# Small molecules in human liver from multi-organ donors (positive-mode LC-MS)

Liver samples came from deceased multi-organ donors who had normal glucose control, pre-diabetes or type 2 diabetes. Metabolites were extracted with aqueous methanol and measured by reversed-phase liquid chromatography–mass spectrometry in positive ion mode. Since the donors were treated in intensive care, drugs given there can appear in the tissue.

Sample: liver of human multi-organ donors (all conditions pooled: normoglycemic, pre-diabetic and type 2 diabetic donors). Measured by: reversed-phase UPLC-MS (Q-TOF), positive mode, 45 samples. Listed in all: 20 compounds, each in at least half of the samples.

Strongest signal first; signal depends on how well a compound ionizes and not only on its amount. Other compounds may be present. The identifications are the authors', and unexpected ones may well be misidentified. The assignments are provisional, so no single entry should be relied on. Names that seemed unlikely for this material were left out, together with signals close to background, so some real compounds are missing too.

Phenylalanine
Nicotinamide
Leucine
CAR 3:0
Glycerophosphocholine
Adenosine
Ophthalmic acid
CAR 5:0
CAR 18:1
Betaine
CAR 16:0
LPC 22:6
Glutarylcarnitine
LPC 18:3
CAR 16:1
LPC 16:1
CAR 14:0
LPC 17:0
CAR 18:3
Lidocaine

Acylcarnitines of many chain lengths appear, which fits the liver's role in fatty acid oxidation. Other compounds include betaine and glycerophosphocholine, both tied to choline metabolism, and ophthalmic acid, a glutathione analogue. The local anaesthetic lidocaine probably reflects treatment of the donor.